## Phospholipid species across days 1, 3 and 7 of thrombopoietin-driven megakaryocyte differentiation from mouse bone marrow (negative-mode shotgun lipidomics)

Mouse bone marrow cells were cultured with thrombopoietin to drive megakaryocyte differentiation. Megakaryocytes were enriched on a BSA gradient after 1, 3 and 7 days, and their glycerophospholipids were measured by direct-infusion shotgun mass spectrometry in negative ion mode. Time in culture, maturation and the purity of the megakaryocyte fraction all change together over this series.

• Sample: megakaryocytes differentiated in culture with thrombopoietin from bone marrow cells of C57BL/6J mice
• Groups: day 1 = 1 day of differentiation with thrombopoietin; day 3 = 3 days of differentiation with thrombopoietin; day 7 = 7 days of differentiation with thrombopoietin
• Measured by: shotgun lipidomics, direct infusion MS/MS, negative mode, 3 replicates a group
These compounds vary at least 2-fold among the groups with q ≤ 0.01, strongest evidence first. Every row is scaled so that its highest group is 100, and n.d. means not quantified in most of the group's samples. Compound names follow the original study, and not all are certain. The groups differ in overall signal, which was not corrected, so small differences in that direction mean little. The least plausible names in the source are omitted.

name	day 1	day 3	day 7
PG 18:1_18:1	3	96	100
PA 18:1_18:1	6	99	100
PS 18:1_18:1	5	100	94
PG 18:1_18:2	7	100	76
PI 18:0_20:3	7	90	100
PE 18:1_18:1	8	100	95
PC 16:1_18:1	12	100	84
PE 18:0_20:3	15	91	100
PC 16:0_16:1	17	100	90
CL 70:6	9	100	79
PE 16:0_18:1	23	100	96
PE 18:1_18:2	22	100	69
PI 18:1_18:1	16	100	81
PC 18:1_18:1	26	93	100
PG 16:0_18:1	31	100	100
CL 72:7	21	100	57
PC 18:2_18:2	100	36	24
PG 18:2_18:2	27	100	73
PC 16:1_18:0	30	100	97
LPE 18:2	100	55	24
PE 18:0_18:2	100	69	32
PC 18:0_20:4	100	34	56
PC 16:0_18:2	100	52	33
CL 72:8	100	64	35
PC 18:0_18:2	100	37	34
PC 16:0_20:4	100	48	54
PC 18:1_20:4	100	48	77

Species with two monounsaturated chains, such as PG, PA, PS and PE 18:1_18:1, are lowest at day 1 and high at days 3 and 7. In contrast, PCs carrying linoleate or arachidonate (PC 18:2_18:2, PC 16:0_18:2, PC 18:0_20:4) peak at day 1. Oleate and palmitoleate are products of de novo fatty acid synthesis and desaturation, whereas linoleate, the precursor of arachidonate, must come from outside the cell.